Title: myo-Inositol (entries 1 to 210 of 420)

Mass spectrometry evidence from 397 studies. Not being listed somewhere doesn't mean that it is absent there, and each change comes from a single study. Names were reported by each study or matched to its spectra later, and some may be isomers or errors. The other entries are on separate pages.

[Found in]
- blood plasma (Homo sapiens)  23 studies
- blood serum (Mus musculus)  21 studies
- blood serum (Homo sapiens)  17 studies
- feces (Homo sapiens)  15 studies
- liver (Mus musculus)  15 studies
- feces (Mus musculus)  12 studies
- urine (Homo sapiens)  8 studies
- blood (Homo sapiens)  7 studies
- brain (Mus musculus)  7 studies
- heart (Mus musculus)  5 studies
- colon contents (Mus musculus)  5 studies
- blood plasma (Mus musculus)  5 studies
- cecal contents (Mus musculus)  4 studies
- blood serum (Rattus norvegicus)  4 studies
- leaf (Arabidopsis thaliana)  3 studies
- root (Arabidopsis thaliana)  3 studies
- milk (Bos taurus)  3 studies
- red blood cells (Homo sapiens)  3 studies
- cerebral cortex (Mus musculus)  3 studies
- gastrocnemius muscle (Mus musculus)  3 studies
- blood plasma (Rattus norvegicus)  3 studies
- cultured cells (Saccharomyces cerevisiae)  3 studies
- shoot (Arabidopsis thaliana)  2 studies
- seed (Arabidopsis thaliana)  2 studies
- larva (Danio rerio)  2 studies
- head (Drosophila melanogaster)  2 studies
- liver (Eleutheronema tetradactylum)  2 studies
- cecal contents (Gallus gallus)  2 studies
- blood serum (Gallus gallus)  2 studies
- saliva (Homo sapiens)  2 studies
- MDA-MB-231 cells (Homo sapiens)  2 studies
- U2OS cells (Homo sapiens)  2 studies
- A549 cells (Homo sapiens)  2 studies
- Jurkat cells (Homo sapiens)  2 studies
- breast milk (Homo sapiens)  2 studies
- intestinal contents (Larimichthys crocea)  2 studies
- shoot (Lotus japonicus)  2 studies
- urine (Mus musculus)  2 studies
- quadriceps muscle (Mus musculus)  2 studies
- embryonic fibroblasts (Mus musculus)  2 studies
- bone marrow-derived macrophages (Mus musculus)  2 studies
- seed (Oryza sativa)  2 studies
- grain (Oryza sativa)  2 studies
- longissimus dorsi muscle (Ovis aries)  2 studies
- liver (Rattus norvegicus)  2 studies
- cecal content (Rattus norvegicus)  2 studies
- kidney (Rattus norvegicus)  2 studies
- urine (Rattus norvegicus)  2 studies
- cultured cells (Schizosaccharomyces pombe)  2 studies
- tuber (Solanum tuberosum)  2 studies
- cultured cells (Staphylococcus aureus)  2 studies
- cultured cells (Streptococcus pneumoniae)  2 studies
- blood serum (Sus scrofa)  2 studies
- milk (Sus scrofa)  2 studies
- bloodstream form (Trypanosoma brucei)  2 studies
- rhizosphere soil (microbial community)  2 studies
- forest soil (microbial community)  2 studies
- cultured cells (Acinetobacter baumannii)  1 study
- leaf (Agave americana)  1 study
- leaf (Amaranthus caudatus)  1 study
- seed (Amaranthus caudatus)  1 study
- leaf (Amaranthus cruentus)  1 study
- seed (Amaranthus cruentus)  1 study
- leaf (Amaranthus hypochondriacus)  1 study
- seed (Amaranthus hypochondriacus)  1 study
- hindgut (Apis mellifera)  1 study
- seedling (Arabidopsis thaliana)  1 study
- aerial parts (Arabidopsis thaliana)  1 study
- conidia (Aspergillus nidulans)  1 study
- cultured cells (Auxenochlorella pyrenoidosa)  1 study
- leaf (Avena sativa)  1 study
- coelomic fluid (Azumapecten farreri)  1 study
- taproot (Beta vulgaris)  1 study
- lung (Bos grunniens)  1 study
- milk (Bos grunniens)  1 study
- blood serum (Bos taurus)  1 study
- rumen fluid (Bos taurus)  1 study
- mammary gland (Bos taurus)  1 study
- blood plasma (Bos taurus)  1 study
- mammary epithelial cells (Bos taurus)  1 study
- guard cells (Brassica napus)  1 study
- shoot (Brassica napus)  1 study
- milk (Bubalus bubalis)  1 study
- milk (Camelus bactrianus)  1 study
- biofilm (Candida albicans)  1 study
- biofilm (Candida albicans with Staphylococcus aureus)  1 study
- cultured cells (Candida glabrata)  1 study
- blood plasma (Canis lupus familiaris)  1 study
- blood plasma (Capra hircus)  1 study
- skin (Capra hircus)  1 study
- rumen fluid (Capra hircus)  1 study
- blood serum (Capra hircus)  1 study
- milk (Capra hircus)  1 study
- seed (Chenopodium quinoa)  1 study
- leaf (Cucumis sativus)  1 study
- root (Cucurbita pepo)  1 study
- hindgut (Cyprinus carpio)  1 study
- hindgut (Cyprinus carpio with Aeromonas hydrophila)  1 study
- intestinal contents (Cyprinus carpio)  1 study
- larva (Danio rerio with Streptococcus pneumoniae)  1 study
- whole body (Drosophila melanogaster)  1 study
- whole organism (Eisenia fetida)  1 study
- brain (Eleutheronema tetradactylum)  1 study
- intestine (Eleutheronema tetradactylum)  1 study
- leaf (Epimedium brevicornu)  1 study
- leaf (Epimedium brevicornu with Aspergillus cristatus)  1 study
- epidermis (Epinephelus fuscoguttatus x Epinephelus lanceolatus)  1 study
- milk (Equus asinus)  1 study
- milk (Equus caballus)  1 study
- hepatopancreas (Eriocheir sinensis)  1 study
- cultured cells (Escherichia coli)  1 study
- cultured cells (Euglena gracilis)  1 study
- feces (Felis catus)  1 study
- root (Fragaria x ananassa)  1 study
- mycelium (Fusarium oxysporum)  1 study
- lung (Gallus gallus)  1 study
- lung (Gallus gallus with Avian orthoavulavirus 1)  1 study
- seminal plasma (Gallus gallus)  1 study
- feces (Gallus gallus)  1 study
- leaf (Ginkgo biloba)  1 study
- hypocotyl (Glycine max with Rhizoctonia solani)  1 study
- leaf (Glycine soja)  1 study
- root (Glycine soja)  1 study
- SiHa cells (Homo sapiens)  1 study
- HEK293 cells (Homo sapiens)  1 study
- HL-60 cells (Homo sapiens)  1 study
- colorectal tumor (Homo sapiens)  1 study
- carotid atherosclerotic plaque (Homo sapiens)  1 study
- NCI-H2452 cells (Homo sapiens)  1 study
- nasal lavage fluid (Homo sapiens)  1 study
- vaginal secretion (Homo sapiens)  1 study
- vagina (Homo sapiens)  1 study
- H1792 cells (Homo sapiens)  1 study
- colostrum (Homo sapiens)  1 study
- THLE-2 cells (Homo sapiens)  1 study
- synovial fluid (Homo sapiens)  1 study
- skin fibroblasts (Homo sapiens)  1 study
- seminal plasma (Homo sapiens)  1 study
- A549 cells (Homo sapiens with Alphainfluenzavirus influenzae)  1 study
- pluripotent stem cells (Homo sapiens)  1 study
- definitive endoderm (Homo sapiens)  1 study
- kidney (Homo sapiens)  1 study
- biliary organoids (Homo sapiens)  1 study
- SH-SY5Y cells (Homo sapiens)  1 study
- bronchial epithelial lining fluid (Homo sapiens)  1 study
- sputum (Homo sapiens)  1 study
- Ramos cells (Homo sapiens)  1 study
- B cells (Homo sapiens)  1 study
- B cells (Homo sapiens with Human gammaherpesvirus 4)  1 study
- PC-3M cells (Homo sapiens)  1 study
- blood plasma (Homo sapiens with Plasmodium falciparum)  1 study
- skin (Homo sapiens)  1 study
- HEK293T cells (Homo sapiens)  1 study
- patient-derived xenograft tumor (Homo sapiens with Mus musculus)  1 study
- breast tumor (Homo sapiens)  1 study
- meconium (Homo sapiens)  1 study
- leukocytes (Homo sapiens)  1 study
- MIA PaCa-2 cells (Homo sapiens)  1 study
- SCC13 cells (Homo sapiens)  1 study
- semen (Homo sapiens)  1 study
- MCF-7 cells (Homo sapiens)  1 study
- HSC-3 cells (Homo sapiens)  1 study
- milk (Homo sapiens)  1 study
- skeletal muscle (Homo sapiens)  1 study
- glioblastoma xenograft (Homo sapiens with Mus musculus)  1 study
- umbilical vein endothelial cells (Homo sapiens)  1 study
- nasal mucus (Homo sapiens)  1 study
- neuroepithelial stem cells (Homo sapiens)  1 study
- MOLT-16 cells (Homo sapiens)  1 study
- regulatory T cells (Homo sapiens)  1 study
- ascending aorta (Homo sapiens)  1 study
- pancreas (Homo sapiens)  1 study
- Panc 10.05 cells (Homo sapiens)  1 study
- leaf (Hordeum vulgare)  1 study
- grain (Hordeum vulgare)  1 study
- ISE6 cells (Ixodes scapularis)  1 study
- ISE6 cells (Ixodes scapularis with Anaplasma phagocytophilum)  1 study
- ISE6 cells (Ixodes scapularis with Borrelia burgdorferi)  1 study
- ISE6 cells (Ixodes scapularis with Rickettsia buchneri)  1 study
- flower (Kalanchoe fedtschenkoi)  1 study
- shoot tip (Kalanchoe fedtschenkoi)  1 study
- root tip (Kalanchoe fedtschenkoi)  1 study
- stem (Kalanchoe fedtschenkoi)  1 study
- mycelium (Kitasatospora aureofaciens)  1 study
- cultured cells (Komagataella phaffii)  1 study
- whole plant (Lemna aequinoctialis)  1 study
- shoot (Lotus burttii)  1 study
- shoot (Lotus corniculatus)  1 study
- shoot (Lotus creticus)  1 study
- shoot (Lotus filicaulis)  1 study
- shoot (Lotus tenuis)  1 study
- shoot (Lotus uliginosus)  1 study
- anterior insular cortex (Macaca fascicularis)  1 study
- parietal cortex (Macaca fascicularis)  1 study
- primary visual cortex (Macaca fascicularis)  1 study
- hepatopancreas (Macrobrachium nipponense)  1 study
- seed (Medicago truncatula)  1 study
- cultured cells (Mesotaenium endlicherianum)  1 study
- cultured cells (Microchloropsis gaditana)  1 study
- sperm (Mus musculus)  1 study
- skin (Mus musculus)  1 study
- blood (Mus musculus)  1 study
- C2C12 cells (Mus musculus)  1 study
- heart left ventricle (Mus musculus)  1 study
- feces (Mus musculus with Rhizopus microsporus)  1 study
- BV-2 cells (Mus musculus)  1 study
- tumor-associated macrophages (Mus musculus)  1 study
- 4T1 tumor (Mus musculus)  1 study
- MSIE cells (Mus musculus)  1 study
- MC3T3-E1 cells (Mus musculus)  1 study